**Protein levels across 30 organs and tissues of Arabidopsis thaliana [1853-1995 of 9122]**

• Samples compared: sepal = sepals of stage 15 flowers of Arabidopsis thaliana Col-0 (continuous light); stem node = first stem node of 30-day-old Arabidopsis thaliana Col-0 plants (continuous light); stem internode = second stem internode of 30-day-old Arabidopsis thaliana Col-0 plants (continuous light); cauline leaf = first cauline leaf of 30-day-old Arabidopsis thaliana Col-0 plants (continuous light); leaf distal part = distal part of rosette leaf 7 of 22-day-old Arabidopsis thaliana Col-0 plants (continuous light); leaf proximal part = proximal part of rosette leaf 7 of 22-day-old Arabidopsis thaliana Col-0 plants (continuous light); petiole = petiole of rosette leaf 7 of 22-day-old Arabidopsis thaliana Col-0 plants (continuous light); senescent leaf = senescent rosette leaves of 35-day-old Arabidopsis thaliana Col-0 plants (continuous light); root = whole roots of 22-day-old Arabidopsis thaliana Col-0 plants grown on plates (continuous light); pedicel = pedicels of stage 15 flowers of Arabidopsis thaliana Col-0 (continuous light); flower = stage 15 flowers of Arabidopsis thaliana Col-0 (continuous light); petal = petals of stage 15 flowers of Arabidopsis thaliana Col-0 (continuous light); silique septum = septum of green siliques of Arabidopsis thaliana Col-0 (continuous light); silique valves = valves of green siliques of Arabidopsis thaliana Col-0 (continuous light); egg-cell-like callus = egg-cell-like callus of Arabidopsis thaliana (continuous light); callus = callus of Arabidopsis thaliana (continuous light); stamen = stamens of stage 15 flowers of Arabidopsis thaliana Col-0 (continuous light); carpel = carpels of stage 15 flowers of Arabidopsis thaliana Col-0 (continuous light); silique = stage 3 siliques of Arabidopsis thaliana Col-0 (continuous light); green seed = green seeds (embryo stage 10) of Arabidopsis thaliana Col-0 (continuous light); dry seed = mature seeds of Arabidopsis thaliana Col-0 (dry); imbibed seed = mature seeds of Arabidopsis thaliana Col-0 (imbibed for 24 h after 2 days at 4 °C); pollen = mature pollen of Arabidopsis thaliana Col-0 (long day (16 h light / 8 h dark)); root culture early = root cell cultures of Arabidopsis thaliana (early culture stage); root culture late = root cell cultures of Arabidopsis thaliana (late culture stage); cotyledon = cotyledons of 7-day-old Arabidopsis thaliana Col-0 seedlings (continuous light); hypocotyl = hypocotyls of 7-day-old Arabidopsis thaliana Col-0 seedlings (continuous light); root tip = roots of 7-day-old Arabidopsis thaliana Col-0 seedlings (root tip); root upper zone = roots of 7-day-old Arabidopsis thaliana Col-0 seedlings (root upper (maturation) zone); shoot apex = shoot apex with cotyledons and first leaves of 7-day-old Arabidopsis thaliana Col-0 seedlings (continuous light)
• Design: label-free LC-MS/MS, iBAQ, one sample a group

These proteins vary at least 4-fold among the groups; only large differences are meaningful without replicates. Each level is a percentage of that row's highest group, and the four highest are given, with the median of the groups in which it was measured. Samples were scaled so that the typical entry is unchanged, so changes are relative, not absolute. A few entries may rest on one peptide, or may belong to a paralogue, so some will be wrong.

| gene | name | levels |
| --- | --- | --- |
| RSZ21 | Serine/arginine-rich splicing factor RSZ21 | imbibed seed (100), dry seed (66), egg-cell-like callus (55), root culture late (49), median of 30 (28) |
| At4g09040 | Uncharacterized protein AT4g09040 | cotyledon (100), shoot apex (86), leaf distal part (65), cauline leaf (61), median of 30 (8) |
| TSA1 | Tryptophan synthase alpha chain, chloroplastic | root culture late (100), senescent leaf (96), petiole (75), root culture early (71), median of 30 (35) |
| PER17 | Peroxidase 17 | callus (100), stamen (59), sepal (57), dry seed (50), median of 30 (12) |
| PHO1-H8 | Phosphate transporter PHO1 homolog 8 | dry seed (100), imbibed seed (6), senescent leaf (1), sepal (1), median of 29 (<1) |
| PME58 | Probable pectinesterase/pectinesterase inhibitor 58 | green seed (100), silique (21), carpel (18), imbibed seed (10), median of 29 (<1) |
| At1g08170 | Histone H2B.2 | dry seed (100), imbibed seed (86), stem node (4), stem internode (3), median of 29 (<1) |
| RPS15D | Small ribosomal subunit protein uS19x | green seed (100), silique (57), leaf distal part (39), root culture early (35), median of 30 (11) |
| At5g12110 | Elongation factor 1-beta 1 | dry seed (100), shoot apex (62), imbibed seed (50), cotyledon (37), median of 30 (14) |
| BOB1 | Protein BOBBER 1 | egg-cell-like callus (100), root culture early (90), root culture late (45), pollen (44), median of 30 (15) |
| RABA2C | Ras-related protein RABA2c | pollen (100), cotyledon (39), stamen (27), stem node (25), median of 30 (15) |
| OASC | Cysteine synthase, mitochondrial | silique septum (100), senescent leaf (94), hypocotyl (90), stem node (75), median of 30 (39) |
| At5g42850 | Thioredoxin-like protein Clot | dry seed (100), pollen (71), imbibed seed (34), silique septum (31), median of 30 (13) |
| PP16-2 | 16 kDa phloem protein 2 | pollen (100), root culture early (24), stem internode (24), stamen (23), median of 30 (8) |
| DAPF | Diaminopimelate epimerase, chloroplastic | cotyledon (100), root culture late (85), shoot apex (85), root culture early (82), median of 30 (43) |
| At1g71250 | GDSL esterase/lipase At1g71250 | imbibed seed (100), green seed (97), dry seed (88), hypocotyl (<1), median of 22 (<1) |
| PCBER1 | Phenylcoumaran benzylic ether reductase 1 | pollen (100), root culture late (36), petal (26), egg-cell-like callus (24), median of 30 (11) |
| At1g04560 | AWPM-19-like family protein | imbibed seed (100), dry seed (27), green seed (14), silique septum (<1), median of 5 (14) |
| FFC | Signal recognition particle subunit SRP54, chloroplastic | cotyledon (100), leaf proximal part (89), shoot apex (86), cauline leaf (85), median of 30 (9) |
| At3g11710 | Lysine--tRNA ligase, cytoplasmic | pollen (100), root culture early (97), egg-cell-like callus (92), root culture late (91), median of 30 (46) |
| MPC1 | Mitochondrial pyruvate carrier 1 | silique septum (100), senescent leaf (78), leaf proximal part (66), egg-cell-like callus (59), median of 30 (30) |
| FAD-OXR | Berberine bridge enzyme-like 22 | imbibed seed (100), dry seed (90), green seed (63), root upper zone (58), median of 30 (1) |
| At3g53970 | Probable proteasome inhibitor | dry seed (100), imbibed seed (92), root culture late (53), root culture early (51), median of 30 (19) |
| CP12-2 | Calvin cycle protein CP12-2, chloroplastic | pedicel (100), cotyledon (67), leaf distal part (62), cauline leaf (53), median of 21 (16) |
| At3g04200 | Germin-like protein subfamily 1 member 6 | imbibed seed (100), green seed (64), dry seed (41), silique septum (3), median of 21 (<1) |
| At4g13360 | 3-hydroxyisobutyryl-CoA hydrolase-like protein 3, mitochondrial | pollen (100), imbibed seed (93), dry seed (78), senescent leaf (63), median of 30 (32) |
| AT4G10750 |  | imbibed seed (100), dry seed (74), root culture late (66), green seed (46), median of 30 (18) |
| DGR1 | Protein DUF642 L-GALACTONO-1,4-LACTONE-RESPONSIVE GENE 1 | root (100), root tip (43), root upper zone (36), callus (10), median of 29 (<1) |
| ndhO | NAD(P)H-quinone oxidoreductase subunit O, chloroplastic | cotyledon (100), cauline leaf (61), leaf distal part (48), leaf proximal part (48), median of 24 (7) |
| At5g67490 | Succinate dehydrogenase assembly factor 4, mitochondrial | pollen (100), imbibed seed (32), stamen (31), silique (27), median of 30 (12) |
| COR47 | Dehydrin COR47 | stem internode (100), stem node (99), stamen (80), petal (59), median of 30 (14) |
| PPC1 | Phosphoenolpyruvate carboxylase 1 | root tip (100), root (90), root upper zone (69), senescent leaf (69), median of 30 (39) |
| ACA13 | Putative calcium-transporting ATPase 13, plasma membrane-type | stamen (100), flower (12), pollen (2), egg-cell-like callus (2), median of 30 (<1) |
| GDPDL3 | Glycerophosphodiester phosphodiesterase GDPDL3 | silique valves (100), senescent leaf (89), cauline leaf (89), silique septum (69), median of 30 (32) |
| GEP | Probable glutamyl endopeptidase, chloroplastic | cauline leaf (100), leaf proximal part (82), cotyledon (76), silique valves (76), median of 30 (29) |
| RPL31B | Large ribosomal subunit protein eL31y | dry seed (100), cotyledon (78), root upper zone (69), leaf distal part (65), median of 29 (24) |
| ARL8A | ADP-ribosylation factor-like protein 8a | leaf proximal part (100), senescent leaf (95), silique septum (75), cauline leaf (63), median of 30 (36) |
| COX6B-3 | Cytochrome c oxidase subunit 6b-3 | pollen (100), stamen (17), silique septum (6), stem internode (6), median of 30 (2) |
| At2g32520 | Alpha/beta-Hydrolases superfamily protein | pollen (100), silique valves (89), petiole (80), sepal (71), median of 30 (39) |
| ATS1 | Glycerol-3-phosphate acyltransferase, chloroplastic | cotyledon (100), shoot apex (72), leaf distal part (51), leaf proximal part (50), median of 30 (8) |
| PPD1 | PsbP domain-containing protein 1, chloroplastic | cauline leaf (100), cotyledon (98), leaf distal part (77), leaf proximal part (67), median of 30 (10) |
| RPS29A | Small ribosomal subunit protein uS14z/uS14y/uS14x | callus (100), root culture early (89), shoot apex (87), egg-cell-like callus (41), median of 28 (18) |
| At1g16770 | Uncharacterized protein | dry seed (100), imbibed seed (94), green seed (14), root tip (<1), median of 20 (<1) |
| PIRL1 | Plant intracellular Ras-group-related LRR protein 1 | pollen (100), stamen (11), senescent leaf (3), flower (3), median of 30 (<1) |
| HP30-1 | Chloroplastic import inner membrane translocase subunit HP30-1 | leaf proximal part (100), cotyledon (88), shoot apex (69), leaf distal part (57), median of 30 (23) |
| At4g22490 | RCc3-like protein | pollen (100), petiole (5), hypocotyl (3), stamen (2), median of 15 (1) |
| At4g26910 | Dihydrolipoyllysine-residue succinyltransferase component of 2-oxoglutarate dehydrogenase complex 2, mitochondrial | pollen (100), senescent leaf (51), root (33), root upper zone (32), median of 30 (11) |
| FATA | Oleoyl-acyl carrier protein thioesterase 1, chloroplastic | green seed (100), pollen (39), root culture early (15), dry seed (14), median of 30 (6) |
| ZOP1 | Zinc finger protein ZOP1 | leaf proximal part (100), root (8), root culture early (4), egg-cell-like callus (4), median of 29 (2) |
| PMM | Phosphomannomutase | petiole (100), leaf distal part (96), leaf proximal part (95), cotyledon (89), median of 30 (46) |
| PER44 | Peroxidase 44 | root upper zone (100), root tip (78), root (65), hypocotyl (36), median of 25 (<1) |
| At5g07830 | Heparanase-like protein 1 | imbibed seed (100), dry seed (93), pollen (60), senescent leaf (52), median of 30 (9) |
| At2g44310 | (thale cress) hypothetical protein | dry seed (100), silique valves (98), shoot apex (64), root (58), median of 30 (15) |
| CML29 | Probable calcium-binding protein CML29 | pollen (100), stamen (18), flower (9), sepal (4), median of 10 (<1) |
| XTH6 | Probable xyloglucan endotransglucosylase/hydrolase protein 6 | cauline leaf (100), leaf proximal part (100), leaf distal part (79), silique valves (45), median of 29 (6) |
| UGT75B1 | UDP-glycosyltransferase 75B1 | silique valves (100), sepal (55), silique septum (32), cotyledon (14), median of 29 (6) |
| PAP17 | Purple acid phosphatase 17 | pollen (100), senescent leaf (18), root culture late (16), stamen (15), median of 29 (1) |
| ABCF1 | ABC transporter F family member 1 | pollen (100), root culture early (48), callus (40), stamen (37), median of 30 (23) |
| PER39 | Peroxidase 39 | hypocotyl (100), root tip (74), root upper zone (69), root (67), median of 30 (3) |
| At1g65820 | Glutathione S-transferase 3, mitochondrial | senescent leaf (100), imbibed seed (63), callus (63), root upper zone (50), median of 30 (23) |
| BCAT3 | Branched-chain-amino-acid aminotransferase 3, chloroplastic | petiole (100), silique septum (97), cotyledon (96), hypocotyl (90), median of 30 (22) |
| RFNR1 | Ferredoxin--NADP reductase, root isozyme 1, chloroplastic | root (100), root upper zone (82), hypocotyl (80), silique septum (69), median of 30 (35) |
| NHL3 | NDR1/HIN1-like protein 3 | senescent leaf (100), egg-cell-like callus (72), cauline leaf (68), leaf proximal part (68), median of 30 (18) |
| DCR | BAHD acyltransferase DCR | silique (100), petal (99), carpel (70), flower (59), median of 29 (1) |
| STR18 | Thiosulfate sulfurtransferase 18 | imbibed seed (100), callus (75), dry seed (65), green seed (61), median of 30 (7) |
| PLIM2B | LIM domain-containing protein PLIM2b | pollen (100), stamen (20), flower (4), petal (3), median of 28 (<1) |
| RPL36AA | Large ribosomal subunit protein eL42z/eL42y | pollen (100), silique (59), root upper zone (44), root (40), median of 30 (16) |
| ACLA-1 | ATP-citrate synthase alpha chain protein 1 | pollen (100), stamen (56), green seed (51), petal (48), median of 30 (25) |
| PHB1 | Prohibitin-1, mitochondrial | egg-cell-like callus (100), root culture late (77), dry seed (69), root culture early (69), median of 30 (25) |
| UBP2 | Ubiquitin carboxyl-terminal hydrolase 2 | cotyledon (100), petiole (23), leaf proximal part (18), shoot apex (14), median of 30 (3) |
| SEC31B | Protein transport protein SEC31 homolog B | pollen (100), stamen (39), root upper zone (36), stem internode (33), median of 30 (24) |
| NOP5-1 | Probable nucleolar protein 5-1 | root culture early (100), root culture late (55), callus (50), egg-cell-like callus (37), median of 30 (4) |
| FKBP13 | Peptidyl-prolyl cis-trans isomerase FKBP13, chloroplastic | leaf distal part (100), cotyledon (90), leaf proximal part (78), cauline leaf (71), median of 30 (18) |
| BGAL7 | Beta-galactosidase 7 | pollen (100), stamen (10), green seed (7), imbibed seed (4), median of 29 (<1) |
| At1g01080 | RNA-binding (RRM/RBD/RNP motifs) family protein | cotyledon (100), leaf distal part (85), leaf proximal part (76), cauline leaf (60), median of 30 (7) |
| IDH6 | Isocitrate dehydrogenase [NAD] catalytic subunit 6, mitochondrial | pollen (100), cauline leaf (29), stamen (27), root culture late (24), median of 30 (16) |
| RPN12A | 26S proteasome non-ATPase regulatory subunit 8 homolog A | egg-cell-like callus (100), root culture late (80), root culture early (63), root tip (61), median of 30 (39) |
| VHA-H | V-type proton ATPase subunit H | leaf proximal part (100), senescent leaf (98), silique valves (85), silique septum (78), median of 30 (46) |
| UGT89C1 | Flavonol 7-O-rhamnosyltransferase | petal (100), imbibed seed (82), dry seed (74), pedicel (47), median of 30 (17) |
| At3g07680 | Transmembrane emp24 domain-containing protein p24beta2 | pollen (100), stamen (82), green seed (80), imbibed seed (76), median of 30 (27) |
| GAPC2 | Glyceraldehyde-3-phosphate dehydrogenase GAPC2, cytosolic | dry seed (100), stem node (67), imbibed seed (53), stem internode (52), median of 30 (21) |
| CuAOalpha2 | Amine oxidase [copper-containing] alpha 2, peroxisomal | leaf distal part (100), senescent leaf (63), leaf proximal part (56), petiole (47), median of 29 (<1) |
| FUC95A | Alpha-L-fucosidase 2 | imbibed seed (100), dry seed (97), green seed (49), silique valves (43), median of 30 (11) |
| PPT1 | Phosphoenolpyruvate/phosphate translocator 1, chloroplastic | silique septum (100), leaf proximal part (65), senescent leaf (43), stamen (36), median of 30 (25) |
| At5g20160 | H/ACA ribonucleoprotein complex subunit 2 | egg-cell-like callus (100), callus (50), root culture late (39), root culture early (37), median of 30 (9) |
| At2g43590 | Endochitinase At2g43590 | senescent leaf (100), cauline leaf (72), leaf proximal part (22), root (19), median of 29 (3) |
| PER53 | Peroxidase 53 | silique valves (100), silique septum (89), callus (29), senescent leaf (23), median of 30 (4) |
| ECHIA | Probable enoyl-CoA hydratase 1, peroxisomal | dry seed (100), imbibed seed (84), pollen (78), green seed (37), median of 30 (14) |
| AMY3 | Alpha-amylase 3, chloroplastic | cotyledon (100), leaf distal part (63), petiole (61), leaf proximal part (60), median of 30 (18) |
| SCRL24 | Putative defensin-like protein 230 | pollen (100), stamen (13), flower (3), petal (1), median of 10 (<1) |
| At3g10780 | Transmembrane emp24 domain-containing protein p24delta6 | pollen (100), stamen (14), imbibed seed (12), dry seed (12), median of 28 (1) |
| VHA-D | V-type proton ATPase subunit D | silique septum (100), cauline leaf (82), leaf proximal part (76), pollen (70), median of 30 (36) |
| At2g35410 | Putative chloroplast RNA binding protein | cauline leaf (100), cotyledon (87), leaf proximal part (70), leaf distal part (62), median of 30 (7) |
| KTI2 | Kunitz trypsin inhibitor 2 | carpel (100), silique septum (87), flower (64), silique (42), median of 19 (<1) |
| At1g23100 | Protein groES | pollen (100), egg-cell-like callus (18), root tip (17), callus (17), median of 30 (6) |
| RAF1.1 | Rubisco accumulation factor 1.1, chloroplastic | cotyledon (100), leaf distal part (64), shoot apex (64), leaf proximal part (59), median of 30 (7) |
| ENODL3 | Early nodulin-like protein 3 | green seed (100), imbibed seed (62), dry seed (25), hypocotyl (5), median of 21 (<1) |
| RPL29 | Large ribosomal subunit protein uL29c | pedicel (100), cotyledon (58), leaf distal part (55), silique (45), median of 30 (10) |
| HSP90-6 | Heat shock protein 90-6, mitochondrial | egg-cell-like callus (100), root culture early (80), callus (49), root culture late (44), median of 30 (22) |
| At4g30220 | Probable small nuclear ribonucleoprotein F | root culture early (100), leaf proximal part (91), dry seed (80), callus (71), median of 30 (34) |
| GSA1 | Glutamate-1-semialdehyde 2,1-aminomutase 1, chloroplastic | cotyledon (100), leaf distal part (97), leaf proximal part (72), cauline leaf (71), median of 30 (18) |
| OSCA3.1 | Hyperosmolality-gated Ca2+ permeable channel 3.1 | silique valves (100), leaf proximal part (98), stem internode (87), cauline leaf (87), median of 30 (38) |
| CWINV6 | Beta-fructofuranosidase, insoluble isoenzyme CWINV6 | callus (100), root culture late (13), egg-cell-like callus (11), root (6), median of 28 (<1) |
| PCK1 | Phosphoenolpyruvate carboxykinase (ATP) 1 | callus (100), egg-cell-like callus (89), root culture early (77), imbibed seed (59), median of 30 (27) |
| CAND1 | Cullin-associated NEDD8-dissociated protein 1 | root culture early (100), root culture late (79), egg-cell-like callus (29), pollen (19), median of 30 (12) |
| SBT4.12 | Subtilisin-like protease SBT4.12 | root upper zone (100), root tip (66), root (52), hypocotyl (18), median of 30 (<1) |
| HISN1B | ATP phosphoribosyltransferase 2, chloroplastic | cotyledon (100), leaf distal part (75), shoot apex (73), leaf proximal part (67), median of 30 (21) |
| RPS3A | Small ribosomal subunit protein uS3z | pollen (100), imbibed seed (77), root (73), cotyledon (70), median of 30 (40) |
| PAP25 | Purple acid phosphatase 25 | pollen (100), stamen (14), cotyledon (4), flower (4), median of 24 (<1) |
| At1g23750 | F5O8.30 protein | pollen (100), stamen (26), dry seed (22), green seed (9), median of 30 (3) |
| CYP37 | Peptidyl-prolyl cis-trans isomerase CYP37, chloroplastic | cauline leaf (100), cotyledon (85), leaf proximal part (77), leaf distal part (71), median of 30 (16) |
| DHS2 | Phospho-2-dehydro-3-deoxyheptonate aldolase 2, chloroplastic | cotyledon (100), leaf proximal part (92), shoot apex (80), leaf distal part (79), median of 30 (30) |
| DEGP2 | Protease Do-like 2, chloroplastic | cotyledon (100), leaf distal part (76), shoot apex (69), cauline leaf (67), median of 30 (14) |
| CSP4 | Cold shock domain-containing protein 4 | imbibed seed (100), pollen (88), dry seed (83), egg-cell-like callus (66), median of 30 (25) |
| GRP3S | Glycine-rich protein 3 short isoform | hypocotyl (100), cotyledon (13), leaf proximal part (11), shoot apex (9), median of 22 (<1) |
| 4CLL7 | 4-coumarate--CoA ligase-like 7 | pollen (100), green seed (61), imbibed seed (41), silique valves (33), median of 30 (20) |
| RD19D | Probable cysteine protease RD19D | imbibed seed (100), dry seed (78), green seed (20), petal (<1), median of 16 (<1) |
| NLP3 | Omega-amidase, chloroplastic | silique septum (100), silique valves (64), leaf proximal part (64), root culture late (64), median of 30 (32) |
| FER3 | Ferritin-3, chloroplastic | cauline leaf (100), sepal (93), cotyledon (88), pollen (82), median of 30 (29) |
| AAE20 | Benzoate--CoA ligase, peroxisomal | imbibed seed (100), dry seed (75), green seed (58), petal (3), median of 29 (<1) |
| At2g34460 | Uncharacterized protein At2g34460, chloroplastic | cotyledon (100), senescent leaf (92), cauline leaf (91), dry seed (80), median of 30 (18) |
| At1g15470 | Serine-threonine kinase receptor-associated protein | pollen (100), stamen (16), root culture early (8), root tip (8), median of 30 (3) |
| SBT4.13 | Subtilisin-like protease SBT4.13 | stamen (100), flower (12), pollen (6), carpel (4), median of 22 (<1) |
| APXS | L-ascorbate peroxidase S, chloroplastic/mitochondrial | pollen (100), silique septum (82), silique valves (72), dry seed (64), median of 30 (32) |
| IVD | Isovaleryl-CoA dehydrogenase, mitochondrial | silique valves (100), silique septum (68), imbibed seed (65), senescent leaf (50), median of 30 (23) |
| At4g22485 | Bifunctional inhibitor/lipid-transfer protein/seed storage 2S albumin superfamily protein | shoot apex (100), cotyledon (41), hypocotyl (11), petiole (6), median of 20 (<1) |
| CRRSP26 | Cysteine-rich repeat secretory protein 26 | pollen (100), stamen (57), flower (11), petal (4), median of 16 (<1) |
| SHM2 | Serine hydroxymethyltransferase 2, mitochondrial | pollen (100), stem node (40), root tip (39), root culture late (39), median of 30 (21) |
| JAL16 | Jacalin-related lectin 16 | pollen (100), root upper zone (74), stamen (55), callus (53), median of 30 (18) |
| RBG5 | Glycine-rich RNA-binding protein 5, mitochondrial | dry seed (100), imbibed seed (68), green seed (58), callus (55), median of 30 (29) |
| MVD1 | Diphosphomevalonate decarboxylase MVD1, peroxisomal | pollen (100), root tip (98), root upper zone (91), stamen (69), median of 30 (37) |
| FIM5 | Fimbrin-5 | pollen (100), stamen (19), leaf distal part (6), root tip (6), median of 30 (4) |
| RPL35AB | Large ribosomal subunit protein eL33z | shoot apex (100), green seed (91), root upper zone (89), root culture early (61), median of 30 (21) |
| At4g14360 | Probable methyltransferase PMT3 | pollen (100), stamen (18), leaf proximal part (9), pedicel (9), median of 30 (4) |
| CLPP4 | ATP-dependent Clp protease proteolytic subunit 4, chloroplastic | cauline leaf (100), leaf distal part (96), cotyledon (91), sepal (74), median of 30 (20) |
| PLP2 | Patatin-like protein 2 | senescent leaf (100), cauline leaf (13), callus (9), leaf proximal part (6), median of 26 (<1) |
| CCT1 | T-complex protein 1 subunit alpha | pollen (100), egg-cell-like callus (84), root tip (81), root culture early (71), median of 30 (45) |
| RP1 | Pyruvate, phosphate dikinase regulatory protein 1, chloroplastic | leaf distal part (100), cotyledon (97), leaf proximal part (79), petiole (61), median of 30 (6) |
| ARA1 | L-arabinokinase | pollen (100), stamen (62), sepal (44), petal (41), median of 30 (12) |
| 4CLL4 | OPC-6:CoA ligase | green seed (100), imbibed seed (15), dry seed (9), silique septum (2), median of 30 (<1) |
| At3g07820 | Polygalacturonase | pollen (100), stamen (24), carpel (3), petal (3), median of 24 (<1) |
| At2g29340 | Tropinone reductase homolog At2g29340 | hypocotyl (100), petal (99), stamen (90), senescent leaf (86), median of 30 (26) |
| AT5G39870 |  | pollen (100), stamen (10), petal (2), flower (2), median of 16 (<1) |